# N-Palmitoyl serine

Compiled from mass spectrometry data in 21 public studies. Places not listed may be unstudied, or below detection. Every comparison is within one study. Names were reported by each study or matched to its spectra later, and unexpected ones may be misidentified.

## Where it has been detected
* blood plasma (Homo sapiens) — 8 studies
* blood serum (Homo sapiens) — 5 studies
* brain (Mus musculus) — 2 studies
* feces (Felis catus) — 1 study
* PC-3M cells (Homo sapiens) — 1 study
* skin (Homo sapiens) — 1 study
* glioblastoma xenograft (Homo sapiens with Mus musculus) — 1 study
* placenta (Mus musculus) — 1 study
* striatum (Mus musculus) — 1 study
* blood serum (Sus scrofa) — 1 study

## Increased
* mid-brain segment including basal ganglia of C57BL/6 mice | postnatal day 56 vs postnatal day 21, vehicle-treated | 2.1-fold (n=6)

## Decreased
* skin biopsies from the lower leg of older human adults | acute wound edge day 1 vs unwounded skin | 1.9-fold (n=13)
* skin biopsies from the lower leg of older human adults | acute wound edge day 7 vs unwounded skin | 2.4-fold (n=13)
* skin biopsies from the lower leg of older human adults | chronic venous ulcer edge vs unwounded skin | 2.9-fold (n=9)